## MG 22:6

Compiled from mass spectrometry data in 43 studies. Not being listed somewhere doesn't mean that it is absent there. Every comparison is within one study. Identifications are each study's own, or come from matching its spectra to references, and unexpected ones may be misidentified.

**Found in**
- blood serum (Mus musculus)  8 studies
- blood plasma (Homo sapiens)  4 studies
- blood serum (Homo sapiens)  3 studies
- breast milk (Homo sapiens)  2 studies
- blood plasma (Mus musculus)  2 studies
- liver (Mus musculus)  2 studies
- quadriceps muscle (Mus musculus)  2 studies
- brain (Mus musculus)  2 studies
- liver (Aquarana catesbeiana)  1 study
- colostrum (Homo sapiens)  1 study
- bronchial epithelial lining fluid (Homo sapiens)  1 study
- Ramos cells (Homo sapiens)  1 study
- feces (Homo sapiens)  1 study
- patient-derived xenograft tumor (Homo sapiens with Mus musculus)  1 study
- meconium (Homo sapiens)  1 study
- glioblastoma xenograft (Homo sapiens with Mus musculus)  1 study
- pancreas (Homo sapiens)  1 study
- Panc 10.05 cells (Homo sapiens)  1 study
- hepatocellular carcinoma (Mus musculus)  1 study
- colon (Mus musculus)  1 study
- gastrocnemius muscle (Mus musculus)  1 study
- milk (Mus musculus)  1 study
- lung (Mus musculus)  1 study
- epididymal white adipose tissue (Mus musculus)  1 study
- skeletal muscle (Mus musculus)  1 study
- visceral white adipose tissue (Mus musculus)  1 study
- embryonic stem cells (Mus musculus)  1 study
- prostate (Mus musculus)  1 study
- placenta (Mus musculus)  1 study
- fetal serum (Mus musculus)  1 study
- cecal contents (Mus musculus)  1 study
- cerebral cortex (Mus musculus)  1 study
- brown adipose tissue (Mus musculus)  1 study
- embryonic fibroblasts (Mus musculus)  1 study
- striatum (Mus musculus)  1 study
- heart (Mus musculus)  1 study
- blood serum (Rattus norvegicus)  1 study

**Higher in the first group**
- transplant recipients without GVHD (day 90) vs healthy sibling donors, in human EDTA blood plasma from adults in HLA-identical sibling stem cell transplant pairs: 2× (n=30)
- transplant recipients at acute GVHD onset vs healthy sibling donors, in human EDTA blood plasma from adults in HLA-identical sibling stem cell transplant pairs: 3.5× (n=26)
- antibiotic treatment vs untreated, in feces of female C57BL/6J mice: quantified only in antibiotics (n=8)
- Hi-MYC vs wild type, both on control diet, in dorsolateral prostate lobes of 24-week-old FVB mice: 1.8× (n=6)

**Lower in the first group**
- Pkm2 knockout (4-hydroxytamoxifen-induced Cre-ER) vs wild type, in immortalized mouse embryonic fibroblasts (Pkm2 floxed, Cre-ER): 2.4× (n=4)
- PDAC tumor vs non-tumor pancreatic tissue, in pancreatic tissue from patients with pancreatic ductal adenocarcinoma: 13× (n=33)